Title: Metabolites identified in mouse liver across control, ethanol-fed and Platycodin D-treated groups (positive ion mode)

Mice were kept on a normal diet, given ethanol to model alcohol-associated fatty liver disease, or given ethanol together with Platycodin D or another treatment, and their livers were analysed. Platycodin D is a triterpenoid saponin from Platycodon grandiflorum that has been reported to have antioxidant and immunomodulatory properties. Liver extracts were analysed by untargeted liquid chromatography–mass spectrometry with positive electrospray ionization, and this list names the metabolites identified across all groups together.

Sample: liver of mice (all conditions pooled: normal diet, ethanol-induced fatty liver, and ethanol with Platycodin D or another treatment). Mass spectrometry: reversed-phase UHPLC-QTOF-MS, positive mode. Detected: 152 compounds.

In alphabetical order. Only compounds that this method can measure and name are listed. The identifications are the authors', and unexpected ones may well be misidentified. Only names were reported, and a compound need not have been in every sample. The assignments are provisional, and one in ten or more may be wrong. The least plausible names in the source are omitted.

2'-Deoxyinosine
2-Aminoadipic acid
3-Hydroxyisovalerylcarnitine
4'-Phosphopantothenic acid
4-Guanidinobutanoic acid
5'-Methylthioadenosine
5-Aminovaleric acid betaine
5-Methyltetrahydrofolic acid
Adenine
Adenosine
Ala-Ile
Ala-Phe
Ala-Pro
AMP
Betaine
Biliverdin
CAR 16:0
CAR 16:1
CAR 18:0
CAR 18:2
CAR 20:4
CAR 2:0
CAR 3:0
CAR 4:0;OH
Carnitine
Cholic acid
Choline
Corticosterone
Creatine
Creatinine
Cys-Gly
Cytidine
Daidzein
Docosahexaenoic acid
Ergothioneine
FAD
Gln-Leu
Gln-Phe
Glu-Arg
Glu-Ile
Glu-Leu
Glu-Phe
Glu-Tyr
Glu-Val
Glucose 1-phosphate
Glutamic acid
Glutamine
Glutathione
Gly-Leu
Gly-Lys
Gly-Phe
Gly-Pro
Gly-Trp
Gly-Tyr
Gly-Val
Glycerophosphocholine
Guanine
Guanosine
Hippuric acid
Histidine
Hyocholic acid or Muricholic acid
Hypoxanthine
Ile-Ala
Ile-Glu
Ile-Ile
Ile-Leu
Ile-Thr
Ile-Tyr
Inosine
Isoleucine
Kynurenic acid
Kynurenine
Leu-Gln
Leu-Ile
Leu-Phe
Leu-Pro
Leu-Tyr
Leu-Val
LPC 15:0
LPC 16:0
LPC 16:1
LPC 17:0
LPC 18:0
LPC 18:2
LPC 18:3
LPC 20:2
LPC 20:3
LPC 20:4
LPC 20:5
LPC 22:4
LPC 22:5
LPC 22:6
LPC O-16:0
LPC O-18:0
LPC O-18:1
LPC P-16:0
LPC P-18:1
LPE 16:0
LPE 16:1
LPE 18:0
LPE 18:1
LPE 18:2
LPE 20:3
LPE 20:4
LPE 20:5
LPE 22:4
LPE 22:5
LPI 16:0
Lys-Glu
Lysine
Malonylcarnitine
Methionine
Methylimidazoleacetic acid
MG 18:1
Muricholic acid
N-Acetylalanine
N-Acetylglutamic acid
N2,N2-Dimethylguanosine
N6,N6,N6-Trimethyllysine
N6-Acetyllysine
NAD+
Nicotinamide
Oleoyl ethanolamide
Ophthalmic acid
Ornithine
Pantothenic acid
PC 14:0_16:0
PC 16:0_16:0
PC 16:0_18:2
PC P-18:0/20:4
Phenylacetylglycine
Pipecolic acid
Proline
Riboflavin
S-Adenosylhomocysteine
S-Adenosylmethionine
Serine
SM 33:1;O2
SM 34:1;O2
Spermine
Sphinganine
Sphingosine
Stearoyl ethanolamide
Taurochenodeoxycholic acid
Taurocholic acid
Taurolithocholic acid
Tauroursodeoxycholic acid
Thiamine
Threonine
Tryptophan
Uracil
Valine

Acylcarnitines ranging from acetylcarnitine to long-chain species appear with free carnitine, consistent with the liver's role in fatty-acid oxidation. The list also includes many lysophospholipids, taurine-conjugated and muricholic bile acids typical of mice, and numerous dipeptides. Daidzein is a soy isoflavone that most likely comes from the chow, not from the mice's own metabolism.